Metabolites in Saccharomyces cerevisiae F23 supernatant after growth in Weissella confusa-conditioned medium (LC-MS, positive mode)

YPDM was fermented by the lactic acid bacterium Weissella confusa AR1038 and filter-sterilized. Yeast strain F23 was then grown in it, and the cell-free supernatant was profiled by untargeted LC-MS in positive ion mode.

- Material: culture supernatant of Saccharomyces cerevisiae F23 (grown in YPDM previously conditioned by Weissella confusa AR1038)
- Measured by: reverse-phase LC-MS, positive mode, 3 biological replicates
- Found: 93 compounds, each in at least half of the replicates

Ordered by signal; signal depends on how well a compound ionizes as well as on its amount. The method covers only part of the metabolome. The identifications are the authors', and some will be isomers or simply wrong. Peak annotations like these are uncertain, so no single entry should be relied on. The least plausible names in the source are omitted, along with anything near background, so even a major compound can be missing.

1. Isoleucine
2. Betaine
3. Lysine
4. Citrulline
5. Ornithine
6. Leu-Val
7. Gly-Val
8. Arginine
9. Nicotinic acid
10. Leu-Ser
11. Asp-Phe
12. Asparagine
13. Leu-Thr
14. Saccharopine
15. Val-Pro
16. gamma-Glu-Leu
17. Methionine sulfoxide
18. Asp-Ala
19. Gly-Ile
20. Val-Asp
21. Asp-Ile
22. Fructoselysine
23. Pro-Asn
24. Leu-Asn
25. Phenylalanine
26. Phytosphingosine
27. 1-Methyladenosine
28. gamma-Glu-Val
29. Leu-Ile
30. Ala-Pro
31. Val-Val
32. Pro-Gln
33. Ser-Val
34. Phosphocholine
35. Asp-Arg
36. Gly-Tyr
37. Hypoxanthine
38. Ala-Val
39. Pro-Ala
40. Ser-Ile
41. Asp-Trp
42. Ser-Asp
43. Pro-Asp
44. Pro-Met
45. Ala-Leu
46. His-Asp
47. Val-Lys
48. Lys-Lys
49. Asp-Met
50. Riboflavin
51. Pro-Trp
52. Asn-Ile
53. Leu-Tyr
54. Ser-Thr
55. Asp-Val
56. Methionine
57. Sphinganine
58. Ala-Asp
59. His-Leu
60. CMP
61. His-Lys
62. Pro-Pro
63. Phe-Ala
64. Ile-Trp
65. Cytidine
66. Uracil
67. Tyr-Thr
68. GMP
69. Phe-Thr
70. Leu-Arg
71. Val-Leu
72. Tyr-Asp
73. Lys-Leu
74. N-Acetylglutamic acid
75. Gln-Leu
76. Pro-Phe
77. Ile-Asp
78. Pro-Val
79. Ile-Ser
80. Pro-Arg
81. gamma-Glu-Tyr
82. 2-Aminobutyric acid
83. Leu-Phe
84. Lys-Phe
85. Tyr-Ala
86. His-Tyr
87. NAD+
88. Tyr-Pro
89. Tyr-Leu
90. Trp-Pro
91. Phe-Gly
92. Pro-Thr
93. Leu-Met

Many lactic acid bacteria convert arginine to citrulline and ornithine, and this pattern was already set in the medium before the yeast grew.